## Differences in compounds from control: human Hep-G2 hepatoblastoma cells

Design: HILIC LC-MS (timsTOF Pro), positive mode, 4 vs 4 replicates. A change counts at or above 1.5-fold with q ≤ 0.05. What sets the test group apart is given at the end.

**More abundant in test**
{"Molecule": "CAR 18:1", "Factor": "79-fold", "Same direction in": "4/4"}
{"Molecule": "CDP-ethanolamine", "Factor": "30-fold", "Same direction in": "4/4"}
{"Molecule": "CAR 16:0", "Factor": "9.8-fold", "Same direction in": "4/4"}
{"Molecule": "2-Methylbutyrylcarnitine", "Factor": "4.6-fold", "Same direction in": "4/4"}
{"Molecule": "CAR 18:0", "Factor": "2.9-fold", "Same direction in": "4/4"}
{"Molecule": "CAR 6:0", "Factor": "2.2-fold", "Same direction in": "4/4"}
{"Molecule": "CAR 2:0", "Factor": "2-fold", "Same direction in": "4/4"}
{"Molecule": "S-Adenosylmethionine", "Factor": "1.7-fold", "Same direction in": "4/4"}

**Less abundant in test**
{"Molecule": "Phosphocreatine", "Factor": "13-fold", "Same direction in": "4/4"}
{"Molecule": "CAR 4:0", "Factor": "4.6-fold", "Same direction in": "4/4"}
{"Molecule": "Glycerophosphocholine", "Factor": "2.5-fold", "Same direction in": "4/4"}
{"Molecule": "UMP", "Factor": "2-fold", "Same direction in": "4/4"}

The comparison: antimycin A (2 h) vs DMSO vehicle. Hep-G2 human hepatoblastoma cells were exposed for 2 h to antimycin A at a concentration chosen to be just subtoxic (94.4 µM), or to the DMSO vehicle. Antimycin A blocks complex III of the mitochondrial respiratory chain, which halts oxidative phosphorylation and fatty acid oxidation. Polar metabolites were extracted from the cells and measured by HILIC LC-MS in positive ion mode.

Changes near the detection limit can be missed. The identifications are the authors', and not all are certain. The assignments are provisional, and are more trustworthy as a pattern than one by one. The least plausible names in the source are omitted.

Long-chain acylcarnitines (CAR 18:1, 16:0, 18:0) rise sharply while phosphocreatine falls, which fits stalled mitochondrial fatty acid oxidation and a drain on the cell's energy buffer. CDP-ethanolamine, an intermediate of phospholipid synthesis, also climbs strongly. Other respiratory and redox toxicants produce a similar acylcarnitine shift, so this pattern is not unique to antimycin A.